Title: Positive-mode leaf metabolites of unstressed maize B73 seedlings

Leaves of young seedlings of the maize inbred line B73 were sampled before any osmotic treatment. Extracts were profiled by widely targeted LC-MS/MS in positive ion mode, which detects amino acids, lysophospholipids, nucleosides and many plant specialized metabolites.

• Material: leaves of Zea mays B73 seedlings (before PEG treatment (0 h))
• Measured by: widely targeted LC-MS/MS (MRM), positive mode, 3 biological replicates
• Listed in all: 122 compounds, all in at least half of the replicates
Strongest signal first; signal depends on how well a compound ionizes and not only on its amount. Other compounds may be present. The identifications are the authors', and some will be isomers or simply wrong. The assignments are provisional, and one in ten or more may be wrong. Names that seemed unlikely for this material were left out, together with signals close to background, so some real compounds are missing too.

• Valine (tentative)
• DIBOA
• LPC 18:2
• Betaine
• 5'-Methylthioadenosine
• Orientin
• Glutamic acid
• Tricin 4'-O-(guaiacylglycerol) ether (tentative)
• 4-O-Methyl-DIBOA glucoside
• LPC 18:3
• LPC 16:0
• Isoleucine (tentative) or Leucine (tentative)
• MG 18:3
• Tricin 5-O-glucoside
• Methionine sulfoxide
• Trigonelline
• Isoschaftoside
• Choline
• LPE 18:2
• Luteolin 7-glucoside (tentative)
• Lys-Gly
• Spermine
• Tricin
• Proline (tentative)
• Pantothenic acid
• Lysine
• Glutamine
• Guanosine
• Phytosphingosine
• Feruloylputrescine
• LPE 16:0
• AMP
• Asparagine
• Monoacylglycerol 18:3 (tentative)
• Isovitexin 2''-O-rhamnoside
• p-Coumaroylputrescine
• Pyroglutamic acid
• LPE 18:3
• DIMBOA
• Phenylalanine
• LPC 18:1
• Pipecolic acid
• Guanine
• Adenosine (tentative)
• Tyrosine (tentative)
• Methionine
• Tyramine
• Phosphocholine
• Putrescine
• MG 18:3 (tentative)
• Leu-Asp
• Hypoxanthine
• 2-Phenylethanol
• DIBOA glucoside
• Ala-Leu
• Histidine
• 3-O-Feruloylquinic acid (tentative)
• Adenine (tentative)
• Threonine
• Pyridoxine
• Phe-Ala
• trans-Aconitic acid
• trans-Zeatin O-glucoside
• Nicotinamide
• Tricin 4'-O-(guaiacylglycerol) ether
• Lys-Tyr
• Inosine
• Cytidine
• GABA
• Ornithine
• Citrulline
• Leu-Leu
• Val-Val
• Pro-Leu
• N-Feruloyltyramine (tentative)
• 1-Aminocyclopropanecarboxylic acid (tentative)
• Pro-Phe
• gamma-Glu-Leu
• Arginine
• MG 18:2 (tentative)
• Pro-Asn
• FA 18:3
• Glycerophosphocholine
• S-Adenosylmethionine
• Pro-Asp
• Spermidine
• Val-Leu
• Lys-Ala
• Tryptophan
• Leu-Phe
• Cinnamic acid
• LPC 18:0
• Ala-Phe
• 3'-O-Methyltricetin 5-O-glucoside (tentative)
• Val-Phe
• Maltotriose
• Phe-Ser
• 2-Aminoadipic acid
• Tyr-Leu
• Nicotinic acid
• Phe-Thr
• MG 18:1
• LPE 18:1 (tentative)
• N-p-Coumaroyltyramine
• MG 16:0 (tentative)
• Jasmonic acid
• 3'-O-Methyltricetin 7-O-glucoside
• Agmatine
• Ser-Trp
• Thymidine
• cis-Zeatin riboside
• GMP
• HMBOA-Glc
• Phe-Ile
• Serine
• Lys-Asn
• Sphinganine
• Diferuloylputrescine
• Ser-Lys
• cis-Zeatin O-glucoside riboside
• LPE 18:0
• Stigmasterol

Alongside amino acids, betaine and lysophosphatidylcholines, the list includes benzoxazinoids such as DIBOA, DIMBOA and their glucosides, which are defence compounds typical of young maize. Flavone C-glycosides such as orientin and isoschaftoside, and tricin derivatives, reflect the flavonoid chemistry of grass leaves.